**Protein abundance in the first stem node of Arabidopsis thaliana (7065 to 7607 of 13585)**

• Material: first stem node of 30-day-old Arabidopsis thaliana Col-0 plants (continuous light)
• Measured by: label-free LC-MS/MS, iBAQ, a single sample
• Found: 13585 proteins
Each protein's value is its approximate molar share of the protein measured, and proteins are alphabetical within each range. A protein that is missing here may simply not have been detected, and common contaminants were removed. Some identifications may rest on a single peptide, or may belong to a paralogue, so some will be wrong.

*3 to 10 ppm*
• AAO3 Abscisic-aldehyde oxidase
• ABCB19 ABC transporter B family member 19
• ABCB26 ABC transporter B family member 26, chloroplastic
• ABCB6 ABC transporter B family member 6
• ABCC5 ABC transporter C family member 5
• ABCG33 ABC transporter G family member 33
• ABF2 ABSCISIC ACID-INSENSITIVE 5-like protein 5
• ACR5 ACT domain-containing protein ACR5
• ACS12 Probable aminotransferase ACS12
• ADT1 Arogenate dehydratase/prephenate dehydratase 1, chloroplastic
• AEE9 Probable acyl-activating enzyme 9
• AGD4 ADP-ribosylation factor GTPase-activating protein AGD4
• AHK3 Histidine kinase 3
• AHL4 AT-hook motif nuclear-localized protein 4
• AIPP3 ASI1-immunoprecipitated protein 3
• AL2 PHD finger protein ALFIN-LIKE 2
• ALG12 Dol-P-Man:Man(7)GlcNAc(2)-PP-Dol alpha-1,6-mannosyltransferase
• ANL2 Homeobox-leucine zipper protein ANTHOCYANINLESS 2
• AOX1A Ubiquinol oxidase 1a, mitochondrial
• APD2 E3 ubiquitin-protein ligase APD2
• ARI8 Probable E3 ubiquitin-protein ligase ARI8
• ARP DNA-(apurinic or apyrimidinic site) endonuclease, chloroplastic
• ARP5 Actin-related protein 5
• ARP9 Actin-related protein 9
• ARPC2A Actin-related protein 2/3 complex subunit 2A
• ASMT Acetylserotonin O-methyltransferase
• At1g01180 S-adenosyl-L-methionine-dependent methyltransferases superfamily protein
• At1g01725 Uncharacterized protein
• At1g01920 SET domain-containing protein
• At1g02060 Pentatricopeptide repeat-containing protein At1g02060, chloroplastic
• At1g02150 Pentatricopeptide repeat-containing protein At1g02150
• At1g02770 UPF0725 protein At1g02770
• At1g03140 Pre-mRNA-splicing factor 18
• At1g04200 Dymeclin
• At1g05205 Hexokinase-1 protein
• At1g05730 FAM136A-like protein (DUF842)
• At1g05840 Eukaryotic aspartyl protease family protein
• At1g05910 ATPase family AAA domain-containing protein At1g05910
• At1g06070 BZIP domain-containing protein
• At1g06790 DNA-directed RNA polymerase subunit
• At1g07970 Cytochrome B561, amino-terminal protein
• At1g08220 AT1G08220-like protein
• At1g09520 (thale cress) hypothetical protein
• At1g09800 tRNA pseudouridine synthase
• At1g10155 PP2-A10
• At1g10380 non-specific serine/threonine protein kinase
• At1g11440 At1g11440
• At1g13130 At1g13130
• At1g13730 At1g13730
• At1g14300 Protein HGH1 homolog
• At1g14960 (thale cress) hypothetical protein
• At1g15400 Uncharacterized protein At1g15400
• At1g15480 Pentatricopeptide repeat-containing protein At1g15480, mitochondrial
• At1g15810 Small ribosomal subunit protein uS15c
• At1g16810 (thale cress) hypothetical protein
• At1g16960 DC-UbP/UBTD2 N-terminal domain-containing protein
• At1g17130 Splicing factor YJU2
• At1g17330 HD/PDEase domain-containing protein
• At1g22440 Alcohol dehydrogenase-like 2
• At1g22970 Cyclin-D1-binding protein
• At1g23750 F5O8.30 protein
• At1g24240 At1g24240/F3I6_17
• At1g26170 ARM repeat superfamily protein
• At1g26761 Arabinanase/levansucrase/invertase
• At1g27595 Symplekin
• At1g27900 Probable pre-mRNA-splicing factor ATP-dependent RNA helicase DEAH4
• At1g30700 Berberine bridge enzyme-like 8
• At1g31410 Uncharacterized protein At1g31410
• At1g35780 N-lysine methyltransferase
• At1g35830 VQ motif-containing protein
• At1g42440 At1g42440/F7F22_7
• At1g44800 WAT1-related protein At1g44800
• At1g44960 SNARE associated Golgi protein family
• At1g49730 Probable receptor-like protein kinase At1g49730
• At1g53710 Calcineurin-like metallo-phosphoesterase superfamily protein
• At1g54540 Late embryogenesis abundant protein LEA-2 subgroup domain-containing protein
• At1g54610 Probable serine/threonine-protein kinase At1g54610
• At1g55360 Uncharacterized protein At1g55360
• At1g56290 CwfJ-like family protein
• At1g57790 F-box/kelch-repeat protein At1g57790
• At1g58060 DExH-box ATP-dependent RNA helicase DExH7, chloroplastic
• At1g60995 Membralin-like protein At1g60995
• At1g62730 At1g62730
• At1g62870 F16P17.2 protein
• At1g63810 Nucleolar protein
• At1g64385 At1g64385
• At1g64430 AT1G64430 protein
• At1g64680 At1g64680
• At1g64890 Probable folate-biopterin transporter 7
• At1g65150 T23K8.6
• AT1G70000
• At1g70500 endo-polygalacturonase
• At1g71810 Uncharacterized aarF domain-containing protein kinase At1g71810, chloroplastic
• At1g72190 D-isomer specific 2-hydroxyacid dehydrogenase family protein
• At1g73390 At1g73390
• At1g73750 Alpha/beta hydrolase family protein
• At1g75130 Putative cytochrome P450
• At1g75210 Cytosolic IMP-GMP specific 5-nucleotidase, putative
• At1g75260 Oxidoreductases, acting on NADH or NADPH
• At1g75420 UDP-Glycosyltransferase superfamily protein
• At1g75980 Single hybrid motif superfamily protein
• At1g78010 TrmE-type G domain-containing protein
• At1g80270 Pentatricopeptide repeat-containing protein At1g80270, mitochondrial
• At1g80530 Major facilitator superfamily protein
• At1g80720 At1g80720
• At2g01390/At2g01380 Pentatricopeptide repeat-containing protein At2g01390
• At2g01870 At2g01870
• At2g03690 Ubiquinone biosynthesis protein COQ4 homolog, mitochondrial
• At2g03810 Uncharacterized protein At2g03810
• At2g04865 Protein MAIN-LIKE 2
• At2g11000 Uncharacterized protein At2g11000
• At2g15900 Sorting nexin-13
• At2g21480 Probable receptor-like protein kinase At2g21480
• At2g26810 Methyltransferase family protein
• At2g27000 CYP705A8
• At2g27900 AT2G27900 protein
• At2g32160 carnosine N-methyltransferase
• At2g32870 TRAF-like family protein
• AT2G34510
• At2g35330 Uncharacterized protein At2g35330
• At2g36410 Expressed protein
• At2g36430 (thale cress) hypothetical protein
• At2g36630 Sulfite exporter TauE/SafE family protein 4
• At2g37540 NAD(P)-binding Rossmann-fold superfamily protein
• AT2G40120
• At2g40800 (thale cress) hypothetical protein
• At2g40815 Calcium-dependent lipid-binding (CaLB domain) family protein
• At2g45260 Myosin-4 protein (DUF641)
• At2g45750 Probable methyltransferase PMT16
• At2g46230 At2g46230/T3F17.12
• At2g46420 At2g46420/F11C10.11
• At2g48020 Sugar transporter ERD6-like 7
• At3g01060 Lysine-tRNA ligase
• At3g01210 RRM domain-containing protein
• At3g01790 At1g01640
• At3g03940 Putative casein kinase
• At3g06270 Probable protein phosphatase 2C 35
• At3g07565 Myb-like domain-containing protein
• At3g08890 DUF538 family protein
• At3g08947 ARM repeat superfamily protein
• At3g09050 8-amino-7-oxononanoate synthase
• At3g10530 BING4 C-terminal domain-containing protein
• AT3G10680
• At3g11320 Probable sugar phosphate/phosphate translocator At3g11320
• At3g11620 Alpha/beta-Hydrolases superfamily protein
• At3g11880 AT3g11880/F26K24_17
• At3g12030 Calcium load-activated calcium channel
• At3g12180 Protein cornichon homolog 1
• At3g12590 Uncharacterized protein
• At3g12640 RNA binding (RRM/RBD/RNP motifs) family protein
• At3g14172 GPI-anchored adhesin-like protein
• AT3G14900
• At3g15160 AP-5 complex subunit zeta-1
• At3g16200 DNA-directed RNA polymerase subunit beta
• At3g16560 Probable protein phosphatase 2C 40
• At3g17430 Probable sugar phosphate/phosphate translocator At3g17430
• At3g17460 Uncharacterized protein
• At3g18640 Zinc finger CCCH domain-containing protein 38
• At3g19900 AT3G19900 protein
• At3g22210 At3g22210
• At3g23900 RNA recognition motif (RRM)-containing protein
• At3g24190 AT3g24190/MUJ8_17
• At3g24530 AAA-type ATPase family protein / ankyrin repeat family protein
• At3g25400 dCTP pyrophosphatase 1
• At3g29680 BAHD acyltransferase At3g29680
• At3g45050 At3g45050
• At3g45400 Exostosin GT47 domain-containing protein
• At3g45620 Transducin/WD40 repeat-like superfamily protein
• At3g47120 Zinc finger CCCH domain-containing protein 42
• At3g47420 Putative glycerol-3-phosphate transporter 1
• At3g47940 (thale cress) hypothetical protein
• At3g48180 (thale cress) hypothetical protein
• At3g51270 Serine/threonine-protein kinase RIO2
• At3g56210 ARM repeat superfamily protein
• At3g59390 SREBP regulating gene protein
• At3g62330 Zinc knuckle (CCHC-type) family protein
• AT3G62650
• At4g01330 non-specific serine/threonine protein kinase
• At4g01560 MEE49
• At4g01590 DNA-directed RNA polymerase III subunit
• At4g02630 non-specific serine/threonine protein kinase
• AT4G02720
• At4g03130 BRCT domain-containing DNA repair protein
• At4g07950 DNA-directed RNA polymerase subunit
• At4g08230 Glycine-rich protein
• At4g08330 Uncharacterized protein At4g08330, chloroplastic
• At4g08940 At4g08940
• At4g09340 Uncharacterized protein AT4g09340
• At4g09630 Transmembrane protein (DUF616)
• At4g10430 TMPIT-like protein
• AT4G12150
• At4g12870 Gamma interferon responsive lysosomal thiol (GILT) reductase family protein
• At4g13266 PGG domain-containing protein
• At4g13270 Uncharacterized protein AT4g13270
• At4g13400 Uncharacterized protein AT4g13400
• At4g14385 Chromatin modification-related protein MEAF6
• At4g15420 Ubiquitin fusion degradation UFD1 family protein
• AT4G16100
• At4g18372 Small nuclear ribonucleoprotein family protein
• At4g19050 Putative disease resistance protein At4g19050
• At4g23330 BLOC-1-related complex subunit 6 C-terminal helix domain-containing protein
• At4g23560 Endoglucanase 20
• At4g25710 F-box/kelch-repeat protein At4g25710
• At4g27750 ISI1
• At4g28210 (thale cress) hypothetical protein
• At4g29440 Uncharacterized protein AT4g29440
• At4g30330 Small nuclear ribonucleoprotein E
• At4g30620 Nucleoid-associated protein At4g30620, chloroplastic
• At4g32610 Copper ion binding protein
• At4g33080 non-specific serine/threonine protein kinase
• At4g33380 Apple domain-containing protein
• At4g34500 Probable receptor-like serine/threonine-protein kinase At4g34500
• At4g34730 Probable ribosome-binding factor A, chloroplastic
• At4g35750 AT4G35750 protein
• At4g37330 Cytochrome P450 like protein
• At4g38760 Uncharacterized protein AT4g38760
• At4g39840 Cell wall integrity/stress response component-like protein
• At4g39860 DUF4057 domain-containing protein
• At4g39955 Alpha/beta-Hydrolases superfamily protein
• At5g07860 HXXXD-type acyl-transferase family protein
• At5g08440 Transmembrane protein
• At5g08500 Transmembrane CLPTM1 family protein
• At5g09300 2-oxoisovalerate dehydrogenase subunit alpha 2, mitochondrial
• At5g10630 Uncharacterized protein At5g10630
• At5g11240 Uncharacterized protein At5g11240
• At5g11640 Thioredoxin superfamily protein
• At5g11840 YCF36, putative (DUF1230)
• At5g12120 (thale cress) hypothetical protein
• At5g13350 (thale cress) hypothetical protein
• At5g14285 TLC domain-containing protein At5g14285
• At5g14710 (thale cress) hypothetical protein
• AT5G15802
• At5g16890 Exostosin family protein
• At5g17280 (thale cress) hypothetical protein
• AT5G17900
• At5g18630 Alpha/beta-Hydrolases superfamily protein
• At5g18850 Low-density receptor-like protein
• At5g19950 Tudor domain protein (DUF1767)
• At5g20180 Ribosomal protein
• At5g22050 (thale cress) hypothetical protein
• At5g24010 Probable receptor-like protein kinase At5g24010
• At5g25840 (thale cress) hypothetical protein
• At5g32450 RRM domain-containing protein
• AT5G35690
• At5g37930 E3 ubiquitin-protein ligase SINA-like 10
• At5g38060 Carboxypeptidase
• AT5G38600
• At5g39800 (thale cress) hypothetical protein
• AT5G43310
• At5g44710 Small ribosomal subunit protein mS33
• AT5G46840
• AT5G47420
• At5g51140 RNA pseudouridine synthase 7
• At5g51180 DUF676 domain-containing protein
• AT5G51260
• At5g56140 KH domain-containing protein At5g56140
• At5g56530 Neprosin PEP catalytic domain-containing protein
• At5g57345 Uncharacterized protein At5g57345
• At5g57830 (thale cress) hypothetical protein
• At5g58730 Inositol 3-kinase
• At5g59170 Uncharacterized protein
• At5g61660 AT5G61660 protein
• AT5G64420
• At5g64730 WD repeat domain-containing protein 83
• At5g64830 Programmed cell death protein 2 C-terminal domain-containing protein
• At5g66670 UPF0496 protein At5g66670
• At5g67050 Alpha/beta-Hydrolases superfamily protein
• At5g67460 glucan endo-1,3-beta-D-glucosidase
• At5g67540 (thale cress) hypothetical protein
• At5g67610 Transmembrane protein (DUF2215)
• AtbZIP52
• ATG18C Autophagy-related protein 18c
• ATG4A Cysteine protease ATG4a
• ATG5 Autophagy protein 5
• ATILP1
• ATL48 RING-H2 finger protein ATL48
• ATXR3 Histone-lysine N-methyltransferase ATXR3
• AVT3C Amino acid transporter AVT3C
• AXY9 Protein ALTERED XYLOGLUCAN 9
• B3GALT4 Probable beta-1,3-galactosyltransferase 4
• BAM6 Beta-amylase 6
• BAS Beta-amyrin synthase
• BASS4 Probable sodium/metabolite cotransporter BASS4, chloroplastic
• BCA6 Beta carbonic anhydrase 6, mitochondrial
• BGAL15 Beta-galactosidase 15
• BGLU13 Beta-glucosidase 13
• BHLH123 Transcription factor bHLH123
• BHLH3 Transcription factor bHLH3
• BLH10 BEL1-like homeodomain protein 10
• BOR4 Boron transporter 4
• BRI1 Protein BRASSINOSTEROID INSENSITIVE 1
• BRIX1-2 Ribosome biogenesis protein BRX1 homolog 2
• BRIZ1 BRAP2 RING ZnF UBP domain-containing protein 1
• BRIZ2 BRAP2 RING ZnF UBP domain-containing protein 2
• BRM ATP-dependent helicase BRM
• CALS3 Callose synthase 3
• CBSDUF3 DUF21 domain-containing protein At2g14520
• CBSDUFCH1 Putative DUF21 domain-containing protein At3g13070, chloroplastic
• CBSDUFCH2 DUF21 domain-containing protein At1g55930, chloroplastic
• CCD8 Carotenoid cleavage dioxygenase 8, chloroplastic
• CCR4-6 Carbon catabolite repressor protein 4 homolog 6
• CCZ1A Vacuolar fusion protein CCZ1 homolog A
• CEL5 Endoglucanase 3
• CEP2 KDEL-tailed cysteine endopeptidase CEP2
• CEP3 KDEL-tailed cysteine endopeptidase CEP3
• CER1 Very-long-chain aldehyde decarbonylase CER1
• CHER1 Choline transporter protein 1
• CHX20 Cation/H(+) antiporter 20
• CID7 Polyadenylate-binding protein-interacting protein 7
• CINV2 Alkaline/neutral invertase CINV2
• CIPK3 CBL-interacting serine/threonine-protein kinase 3
• CKX1 Cytokinin dehydrogenase 1
• CLH2 Chlorophyllase-2
• CML41 Probable calcium-binding protein CML41
• COIL Coilin
• CP2 2-oxoglutarate and iron-dependent oxygenase domain-containing protein CP2
• CPK7 Calcium-dependent protein kinase 7
• CPL2 RNA polymerase II C-terminal domain phosphatase-like 2
• CPN60A2 Chaperonin 60 subunit alpha 2, chloroplastic
• CRK3 Cysteine-rich receptor-like protein kinase 3
• CRK7 Cysteine-rich receptor-like protein kinase 7
• CRR42 Protein CHLORORESPIRATORY REDUCTION 42, chloroplastic
• CSLG2 Cellulose synthase-like protein G2
• CSLG3 Cellulose synthase-like protein G3
• CSTF64 Cleavage stimulating factor 64
• CSU2 Protein COP1 SUPPRESSOR 2
• CTF2A
• CXE11 Probable carboxylesterase 11
• CYP71B13 Cytochrome P450 71B13
• CYP71B35 Cytochrome P450 71B35
• CYP72A11 Cytochrome P450 72A11
• CYP81D11 Cytochrome P450 81D11
• CYP81F4 Cytochrome P450 81F4
• CYP81K1
• CYP89A2 Cytochrome P450 89A2
• DET2 Steroid 5-alpha-reductase DET2
• DTX35 Protein DETOXIFICATION 35
• DYW7 Pentatricopeptide repeat-containing protein At1g19720
• EB1A Microtubule-associated protein RP/EB family member 1A
• ECT3 YTH domain-containing protein ECT3
• EDA2 Probable serine protease EDA2
• EDR1 Serine/threonine-protein kinase EDR1
• emb1303
• emb1974
• ENGASE1 Cytosolic endo-beta-N-acetylglucosaminidase 1
• ENODL20 Early nodulin-like protein 20
• ERV1 FAD-linked sulfhydryl oxidase ERV1
• ESP4
• EXO84C Exocyst complex component EXO84C
• FGT1 Protein FORGETTER 1
• FIP2 FH protein interacting protein FIP2
• FIPS5 FIP1[V]-like protein
• FPG1 Formamidopyrimidine-DNA glycosylase
• FRO2 Ferric reduction oxidase 2
• GALT1 Beta-1,3-galactosyltransferase GALT1
• GAPCP2 Glyceraldehyde-3-phosphate dehydrogenase GAPCP2, chloroplastic
• GAUT3 Probable galacturonosyltransferase 3
• GFT1 GDP-fucose transporter 1
• GG1 Guanine nucleotide-binding protein subunit gamma 1
• GLCAT14A Beta-glucuronosyltransferase GlcAT14A
• GLX2-1 Hydroxyacylglutathione hydrolase 1, mitochondrial
• GONST3 GDP-mannose transporter GONST3
• GPC1 Glycerophosphocholine acyltransferase 1
• GPL1 GLABROUS1 enhancer-binding protein-like 1
• GRDP1 Glycine-rich domain-containing protein 1
• GRIK1 Serine/threonine-protein kinase GRIK1
• GT7 Putative glycosyltransferase 7
• GTL1 Trihelix transcription factor GTL1
• GTS1 WD repeat-containing protein GTS1
• GYRBC DNA gyrase subunit B, chloroplastic
• HMA2 Cadmium/zinc-transporting ATPase HMA2
• HMA4 Putative cadmium/zinc-transporting ATPase HMA4
• HMGB7 High mobility group B protein 7
• HPAT3 Hydroxyproline O-arabinosyltransferase 3
• HVA22F HVA22-like protein f
• HVA22I HVA22-like protein i
• IAA26 Auxin-responsive protein IAA26
• IBL1 Transcription factor IBH1-like 1
• ICR5 Interactor of constitutive active ROPs 5
• INVH Probable alkaline/neutral invertase A, chloroplastic
• IQD13 Protein IQ-DOMAIN 13
• IQM1 IQ domain-containing protein IQM1
• ISE2 DExH-box ATP-dependent RNA helicase DExH15 chloroplastic
• JAL2 Jacalin-related lectin 2
• JMJ24 E3 ubiquitin-protein ligase JMJ24
• KCS2 3-ketoacyl-CoA synthase 2
• KIN7C Kinesin-like protein KIN-7C, mitochondrial
• KTN80.2 Katanin p80 WD40 repeat-containing subunit B1 homolog KTN80.2
• KTN80.3 Katanin p80 WD40 repeat-containing subunit B1 homolog KTN80.3
• L2HGDH L-2-hydroxyglutarate dehydrogenase, mitochondrial
• LAC3 Laccase-3
• LAC6 Laccase-6
• LAF3 Protein LONG AFTER FAR-RED 3
• LAX1 Auxin transporter-like protein 1
• LDL1 Lysine-specific histone demethylase 1 homolog 1
• LOX5 Linoleate 9S-lipoxygenase 5
• LPEAT2 Lysophospholipid acyltransferase LPEAT2
• LSH7 Protein LIGHT-DEPENDENT SHORT HYPOCOTYLS 7
• MAG2 RINT1-like protein MAG2
• MAP65-2 65-kDa microtubule-associated protein 2
• MAP70.5 Microtubule-associated protein 70-5
• MBD2 Methyl-CpG-binding domain-containing protein 2
• MED26C Probable mediator of RNA polymerase II transcription subunit 26c
• MED30 Mediator of RNA polymerase II transcription subunit 30
• MED6 Mediator of RNA polymerase II transcription subunit 6
• MED8 Mediator of RNA polymerase II transcription subunit 8
• MLN51 Protein MLN51 homolog
• MSI5 WD-40 repeat-containing protein MSI5
• MSL6 Mechanosensitive ion channel protein 6
• MTACP1 Acyl carrier protein 1, mitochondrial
• MTB N6-adenosine-methyltransferase non-catalytic subunit MTB
• MTP12 Metal tolerance protein 12
• MUCI70 Probable hexosyltransferase MUCI70
• NERD Zinc finger CCCH domain-containing protein 19
• NLP6 Protein NLP6
• NMNAT Nicotinamide/nicotinic acid mononucleotide adenylyltransferase
• NOP2C rRNA (cytosine-C(5))-methyltransferase NOP2C
• NPF5.7 Protein NRT1/ PTR FAMILY 5.7
• NPQ6
• NPR2 Regulatory protein NPR2
• NRG2 Nitrate regulatory gene2 protein
• NSH5 Nucleoside hydrolase 5
• NUDT9 Nudix hydrolase 9
• NUG2 Nuclear/nucleolar GTPase 2
• OFUT13 O-fucosyltransferase 13
• OFUT16 O-fucosyltransferase 16
• OFUT31 O-fucosyltransferase 31
• OHP1 Light-harvesting complex-like protein OHP1, chloroplastic
• ORP3A Oxysterol-binding protein-related protein 3A
• OSB3 Protein OSB3, chloroplastic/mitochondrial
• OTU4 OVARIAN TUMOR DOMAIN-containing deubiquitinating enzyme 4
• OXA1 Mitochondrial inner membrane protein OXA1
• PAE6 Pectin acetylesterase 6
• PAH1 Phosphatidate phosphatase PAH1
• PAM16L2 Mitochondrial import inner membrane translocase subunit PAM16 like 2
• PAO3 Polyamine oxidase 3
• PAP22 Purple acid phosphatase 22
• PAP27 Probable inactive purple acid phosphatase 27
• PAP28 Probable inactive purple acid phosphatase 28
• PAT07 Probable protein S-acyltransferase 7
• PBS1 Serine/threonine-protein kinase PBS1
• PCMP-H28 Pentatricopeptide repeat-containing protein At4g21065
• PCO5 Plant cysteine oxidase 5
• PCRK2 Serine/threonine-protein kinase PCRK2
• PCS2 Glutathione gamma-glutamylcysteinyltransferase 2
• PDCB2 PLASMODESMATA CALLOSE-BINDING PROTEIN 2
• PDCB5 PLASMODESMATA CALLOSE-BINDING PROTEIN 5
• PDP1 PWWP domain-containing protein 1
• PEPR1 Leucine-rich repeat receptor-like protein kinase PEPR1
• PERK15 Proline-rich receptor-like protein kinase PERK15
• PHF1 SEC12-like protein 1
• PHL3 Protein PHR1-LIKE 3
• PHOX3 Protein PHOX3
• PIP2-5 Probable aquaporin PIP2-5
• PIRL1 Plant intracellular Ras-group-related LRR protein 1
• PLC7 Phosphoinositide phospholipase C 7
• PLIM2B LIM domain-containing protein PLIM2b
• PLP2 Patatin-like protein 2
• PME21 Probable pectinesterase/pectinesterase inhibitor 21
• PNP2 Polyribonucleotide nucleotidyltransferase 2, mitochondrial
• PP2C42 Probable protein phosphatase 2C 42
• PP2C64 Probable protein phosphatase 2C 64
• PPA1 Soluble inorganic pyrophosphatase 1
• PPC6-7 Probable protein phosphatase 2C 73
• PRA1A1 PRA1 family protein A1
• PRA1F1 PRA1 family protein F1
• PREP2 Presequence protease 2, chloroplastic/mitochondrial
• PRMT3 Probable protein arginine N-methyltransferase 3
• PRP3 Proline-rich protein 3
• PUP14 Purine permease 14
• PXC3 Leucine-rich repeat receptor-like tyrosine-protein kinase PXC3
• PYG7 Tetratricopeptide repeat domain-containing protein PYG7, chloroplastic
• RABA1H Ras-related protein RABA1h
• RABE1E Ras-related protein RABE1e
• RAD50 DNA repair protein RAD50
• RAF20 RAF-like serine/threonine-protein kinase 20
• RBL Protein RBL
• RBR1 Retinoblastoma-related protein 1
• REC3 Protein REDUCED CHLOROPLAST COVERAGE 3
• RER1B Protein RER1B
• RFC3 Replication factor C subunit 3
• RFK1 Probable LRR receptor-like serine/threonine-protein kinase At1g29720
• RH22 DEAD-box ATP-dependent RNA helicase 22
• RH39 DEAD-box ATP-dependent RNA helicase 39
• RH46 DEAD-box ATP-dependent RNA helicase 46
• RLK7 Receptor-like protein kinase 7
• RNR1 Ribonucleoside-diphosphate reductase large subunit
• RPA1A Replication protein A 70 kDa DNA-binding subunit A
• RPL10B Large ribosomal subunit protein uL16y
• RPL35AC Large ribosomal subunit protein eL33y
• RPP8L4 Probable disease resistance RPP8-like protein 4
• RPS15AE Small ribosomal subunit protein uS8my
• RUS2 Protein root UVB sensitive 2, chloroplastic
• SAC4 Phosphoinositide phosphatase SAC4
• SAP Transcriptional regulator STERILE APETALA
• SAP1 Zinc finger A20 and AN1 domain-containing stress-associated protein 1
• SBT2.3 Subtilisin-like protease SBT2.3
• SCO2 Protein disulfide-isomerase SCO2
• SERGT1 Peptidyl serine alpha-galactosyltransferase
• SFH3 Phosphatidylinositol/phosphatidylcholine transfer protein SFH3
• SGF29A SAGA-associated factor 29 homolog A
• SK1 Shikimate kinase 1, chloroplastic
• SKI2 DExH-box ATP-dependent RNA helicase DExH11
• SMO2-1 Methylsterol monooxygenase 2-1
• SMP2 Pre-mRNA-splicing factor SLU7-B
• SOG1 SUPPRESSOR OF GAMMA RESPONSE 1
• SPI Protein SPIRRIG
• SPP3B Probable sucrose-phosphatase 3b
• SPY Probable UDP-N-acetylglucosamine--peptide N-acetylglucosaminyltransferase SPINDLY
• STIPL1 Septin and tuftelin-interacting protein 1 homolog 1
• SUVH9 Histone-lysine N-methyltransferase family member SUVH9
• SVP MADS-box protein SVP
• SWI3A SWI/SNF complex subunit SWI3A
• SWI3B SWI/SNF complex subunit SWI3B
• SYP42 Syntaxin-42
• TAF4B Transcription initiation factor TFIID subunit 4b
• TAF5 Transcription initiation factor TFIID subunit 5
• TAF6 Transcription initiation factor TFIID subunit 6
• TAF9 Transcription initiation factor TFIID subunit 9
• TATC Sec-independent protein translocase protein TATC, chloroplastic
• TDR Leucine-rich repeat receptor-like protein kinase TDR
• TENA_E Bifunctional TENA-E protein
• TGA2 Transcription factor TGA2
• THY-2 Bifunctional dihydrofolate reductase-thymidylate synthase 2
• TIM21 Probable mitochondrial import inner membrane translocase subunit TIM21
• TOUSLED Serine/threonine-protein kinase TOUSLED
• TPS9 Probable alpha,alpha-trehalose-phosphate synthase [UDP-forming] 9
• TT9 Protein TRANSPARENT TESTA 9
• UBA1A UBP1-associated proteins 1A
• UBA2B UBP1-associated protein 2B
• UBC23 Probable ubiquitin-conjugating enzyme E2 23
• UBP26 Ubiquitin carboxyl-terminal hydrolase 26
• UGE2 UDP-glucose 4-epimerase 2
• UGT73B1 UDP-glycosyltransferase 73B1
• UGT74F2 UDP-glycosyltransferase 74F2
• UPS5 Ureide permease 5
• VHA-E3 V-type proton ATPase subunit E3
• VOZ2 Transcription factor VOZ2
• VPS15 Serine/threonine-protein kinase VPS15
• VPS20.2 Vacuolar protein sorting-associated protein 20 homolog 2
• WDS WD repeat-containing protein WDS homolog
• ZDP Polynucleotide 3'-phosphatase ZDP
• ZFWD1 Zinc finger CCCH domain-containing protein 48